== Phosphatidylcholines, lysophosphatidylcholines and acylcarnitines in rhesus macaque plasma at the first sampling point of a Plasmodium coatneyi infection study ==

Rhesus macaques (Macaca mulatta) were inoculated intravenously with Plasmodium coatneyi sporozoites, a simian malaria parasite that causes acute, recrudescent and chronic blood-stage infection. The animals were followed for 100 days and received a subcurative dose of the antimalarial artemether at the first parasitemia peak. Plasma was analysed with a targeted kit that quantifies phospholipids and acylcarnitines by flow-injection tandem mass spectrometry against internal standards. Because flow injection does not separate isomers, each phospholipid value is the sum of all species that share a total chain length and number of double bonds.

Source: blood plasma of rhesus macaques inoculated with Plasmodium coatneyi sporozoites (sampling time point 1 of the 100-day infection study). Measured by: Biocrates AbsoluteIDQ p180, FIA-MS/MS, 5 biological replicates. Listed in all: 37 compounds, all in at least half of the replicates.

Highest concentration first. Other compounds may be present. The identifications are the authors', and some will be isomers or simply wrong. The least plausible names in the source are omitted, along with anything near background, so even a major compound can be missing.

1. PC 34:2
2. PC 36:2
3. LPC 16:0
4. PC 34:1
5. PC 36:4
6. PC 38:4
7. PC 36:3
8. PC 38:6
9. PC 36:1
10. PC 40:6
11. Carnitine
12. LPC 18:2
13. PC 38:5
14. PC 38:3
15. LPC 18:1
16. PC O-38:5
17. PC 40:5
18. PC O-38:4
19. PC O-36:4
20. PC O-36:5
21. PC O-34:2
22. PC 36:5
23. PC 34:3
24. PC 32:0
25. CAR 2:0
26. PC O-34:1
27. LPC 20:4
28. PC 40:4
29. PC 32:1
30. LPC 17:0
31. LPC 16:1
32. PC 32:2
33. LPC 20:3
34. CAR 3:0
35. CAR 5:0
36. CAR 18:2
37. CAR 16:0

Free carnitine is by far the most abundant carnitine species, with acetylcarnitine (CAR 2:0) next and long-chain acylcarnitines such as CAR 16:0 and CAR 18:2 lowest.